Serum metabolites of 42-day-old broiler chickens on a basal diet (HILIC positive mode)

Blood was taken from the wing vein of white-feathered broiler chickens fed a standard commercial basal diet until 42 days of age. The birds were fasted for 12 hours before sampling, and the blood clotted at room temperature before serum was separated. These birds were the controls in a feeding trial testing wet-fermented brewer's grains, a fibre- and protein-rich by-product of brewing, as a feed ingredient. Polar metabolites and lipids were extracted with methanol and acetonitrile and measured by hydrophilic-interaction chromatography with positive-mode mass spectrometry.

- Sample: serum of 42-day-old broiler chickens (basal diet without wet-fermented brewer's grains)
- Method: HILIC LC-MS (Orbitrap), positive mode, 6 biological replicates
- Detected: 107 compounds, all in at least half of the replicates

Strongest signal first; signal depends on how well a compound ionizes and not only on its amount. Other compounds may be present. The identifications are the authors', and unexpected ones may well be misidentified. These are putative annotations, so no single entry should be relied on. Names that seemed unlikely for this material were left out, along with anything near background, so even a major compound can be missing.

- SM 34:1;O2
- LPC 16:0
- LPC 18:0
- Hypoxanthine
- Arginine
- PC 16:0_18:1
- Proline
- LPC 18:2
- Leucine
- Creatine
- Phenylalanine
- PC 16:0_20:4
- PC 14:0_18:1
- Dimethylglycine
- CAR 2:0
- Methionine
- Pro-Hyp
- LPC O-16:0
- Glutamine
- SM 18:1;O2/18:0
- N6,N6,N6-Trimethyllysine
- ADMA
- Alanine
- 3-Methylhistidine
- Nicotinamide
- Creatinine
- LPC P-16:0
- Tryptophan
- Anserine
- 1-Methylhistidine
- Tyrosine
- PC 16:0_16:0
- PC 18:1_18:1
- Lysine
- PC 16:0_18:0
- LPE 18:1
- Trimethylamine N-oxide
- Inosine
- Cer 18:1;O2/16:0
- Uracil
- Trigonelline
- PC 14:0_16:0
- SM 18:1;O2/17:0
- Threonine
- 2-Aminobutyric acid
- Stachydrine
- LPC 17:0
- Phosphocholine
- Ornithine
- LPC 14:0
- Serine
- N6-Methyllysine
- CAR 3:0
- PC P-18:0/18:1
- gamma-Glu-Gln
- Glycerophosphocholine
- 1-Methylguanosine
- Taurochenodeoxycholic acid
- Asparagine
- Carnosine
- CAR 4:0
- CAR 16:0
- Sphingosine
- N6-Acetyllysine
- N2,N2-Dimethylguanosine
- HexCer 18:1;O2/16:0
- CAR 5:0
- Choline
- Carnitine
- Adenosine
- Cystine
- N-Acetylglucosamine
- N-Acetylarginine
- Dihydrothymine
- Taurocholic acid
- Aspartic acid
- 4-Guanidinobutanoic acid
- CAR 6:0
- CAR 18:1
- Pi-Methylimidazoleacetic acid
- Thiamine
- LacCer 18:1;O2/16:0
- Guanosine
- Histidine
- Xanthurenic acid
- Val-Ala
- Glycerophosphoethanolamine
- Glutarylcarnitine
- Guanine
- Urocanic acid
- CAR 4:0;OH
- gamma-Glu-Phe
- Cystathionine
- Cysteine-glutathione disulfide
- 1-Methylhistamine
- Dihydrouridine
- gamma-Glu-Ala
- Glycine
- N-Acetylhistidine
- CAR 8:0
- Indole-3-acetic acid
- N-Acetyltryptophan
- N-Acetylphenylalanine
- Ala-Ala
- AMP
- Riboflavin
- gamma-Glu-Glu

Sphingomyelin and lysophosphatidylcholines lead the list, followed by hypoxanthine, free amino acids such as arginine and proline, phosphatidylcholines and creatine. These lipids ionize very efficiently in positive mode, so signal intensity is not a direct measure of concentration across different compounds. The histidine dipeptides anserine and carnosine, along with 1- and 3-methylhistidine, are also detected; hypoxanthine and inosine can accumulate while blood stands before the serum is separated.